High-fat diet versus chow: serum metabolites in NQO1 transgenic mice

Male C57BL/6J mice carrying a CMV-driven rat NQO1 transgene were fed standard chow or a high-fat diet. Serum was collected after a 24-hour fast and 3-hour refeed. NQO1 is a flavoenzyme induced by the Nrf2 stress-response pathway that reduces quinones with NAD(P)H and limits oxidative damage.

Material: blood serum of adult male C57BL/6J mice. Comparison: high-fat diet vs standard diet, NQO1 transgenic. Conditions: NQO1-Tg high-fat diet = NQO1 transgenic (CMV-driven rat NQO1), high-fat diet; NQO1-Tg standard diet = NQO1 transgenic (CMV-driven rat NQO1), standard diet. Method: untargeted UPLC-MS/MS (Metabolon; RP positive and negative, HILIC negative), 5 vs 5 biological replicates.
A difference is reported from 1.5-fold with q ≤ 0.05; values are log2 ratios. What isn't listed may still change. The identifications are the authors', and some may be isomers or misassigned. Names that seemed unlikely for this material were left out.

Of 689 compounds tested, 66 were higher and 55 lower in “NQO1-Tg high-fat diet” than in “NQO1-Tg standard diet”.

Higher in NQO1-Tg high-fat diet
metabolite,log2_ratio
Lauric acid,+6.6
4-Ethylphenyl sulfate,+5.1
Dodecanedioic acid,+4.5
Capric acid,+4.1
PC 14:0_16:0,+3.4
CAR 12:0,+3.4
PC 14:0_20:4,+3.2
Hexanoylglycine,+3.1
FA 12:1,+2.9
SM 32:2;O2,+2.9
SM 31:1;O2,+2.8
3-Hydroxybutyric acid,+2.7
Myristic acid,+2.7
Cer 32:1;O2,+2.6
DG 14:0_18:1 or DG 16:0_16:1,+2.5
3-Phosphoglyceric acid,+2.5
MG 14:0,+2.4
Butyrylglycine,+2.3
SM 18:1;O2/14:0 or SM 16:1;O2/16:0,+2.0
Caprylic acid,+2.0
FA 14:1,+1.9
Dihomo-linolenoylcholine,+1.9
3-Hydroxymyristic acid,+1.9
3-Hydroxyhexanoic acid,+1.8
3-Hydroxyoctanoic acid,+1.8
Tetradecanedioic acid,+1.7
CAR 10:0,+1.6
Sebacic acid,+1.6
Catechol sulfate,+1.5
3-Hydroxydodecanoic acid,+1.5
Acetylglycine,+1.5
Cinnamoylglycine,+1.4
Cer 18:0;O2/16:0,+1.4
CAR 14:0,+1.4
3-Amino-2-piperidone,+1.3
5-Hydroxyhexanoic acid,+1.3
Aconitic acid,+1.2
Cer 18:0;O3/16:0,+1.2
2-Hydroxydecanoic acid,+1.1
PC 16:0_16:1,+1.1
3-Hydroxydecanoic acid,+1.0
gamma-Glu-Trp,+1.0
3-Hydroxysebacic acid,+0.9
PC 18:0_18:1,+0.9
SM 39:2;O2,+0.9
CAR 8:0,+0.9
Suberic acid,+0.9
CAR 6:0;DC,+0.9
Gluconic acid,+0.8
Phosphate,+0.8
Citric acid,+0.7
CAR 6:0,+0.7
PE 18:0_20:4,+0.7
CAR 6:0;OH,+0.6
SM 40:3;O2,+0.6

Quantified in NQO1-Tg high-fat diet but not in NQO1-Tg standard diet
compound,replicates_detected
4-Ethylphenol glucuronide,4/5
Daidzein sulfate,5/5
Capryloylglycine,5/5
SM 18:0;O2/14:0,5/5
Genistein sulfate,5/5
Daidzein,5/5
Equol sulfate,5/5
Genistein glucuronide,5/5
Glycitein sulfate,4/5
Daidzein 7-O-glucuronide,5/5
Genistein,4/5

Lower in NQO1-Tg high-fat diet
compound,log2_ratio
N-Acetylasparagine,-3.6
5-Methylthioribose,-3.3
Trimethylamine N-oxide,-2.7
N-Acetylglucosamine or N-Acetylgalactosamine,-2.5
Sucrose,-2.4
4-Vinylphenol sulfate,-2.0
GMP,-2.0
12-HHTrE,-2.0
Caffeic acid sulfate,-2.0
14-HDoHE or 17-HDoHE,-1.9
Indole-3-propionic acid,-1.9
DG 18:2_18:2,-1.9
DG 18:2_18:3,-1.8
Chenodeoxycholic acid,-1.8
MG 18:2,-1.8
CAR 20:2,-1.5
N-Acetylproline,-1.5
CAR 18:2,-1.5
CMP,-1.4
TXB2,-1.4
CAR 18:3,-1.4
FA 16:2,-1.3
Homocitrulline,-1.3
Ergothioneine,-1.3
N-Acetylarginine,-1.2
3-Ureidopropionic acid,-1.1
Pyruvic acid,-1.1
PE 18:1_18:2,-1.1
Campesterol,-1.0
UMP,-1.0
4-Ethylcatechol sulfate,-1.0
Phenylacetic acid,-0.9
Nicotinamide N-oxide,-0.9
1-Carboxyethyltyrosine,-0.9
Linoleic acid,-0.9
N-Acetylcarnosine,-0.9
Phenol sulfate,-0.9
N-Acetyltryptophan,-0.9
PE P-18:0/18:2,-0.8
"1,5-Anhydroglucitol",-0.8
PC P-16:0/20:4,-0.8
SM 18:2;O2/24:2,-0.8
FA 18:3,-0.8
Alanine,-0.7
PC 18:2_18:3,-0.7
PE 18:1_22:6,-0.7
PC 16:1_18:3,-0.7
PC 18:2_18:2,-0.7
N-Acetylvaline,-0.7
Hydroxyproline,-0.7
SM 18:2;O2/18:1,-0.7
N-Acetyltyrosine,-0.6
Threonine,-0.6
AMP,-0.6
DG 18:2_20:4,-0.6

Medium-chain fatty acids, dicarboxylic acids, short- and medium-chain acylglycines and acylcarnitines, and 3-hydroxybutyrate rise on the high-fat diet. Soy isoflavones and their metabolites were detected only in high-fat-fed animals. Trimethylamine N-oxide, N-acetylasparagine, sucrose and linoleate-containing lipids fall. Many of these shifts follow the ingredients of the two diets and not necessarily host metabolism.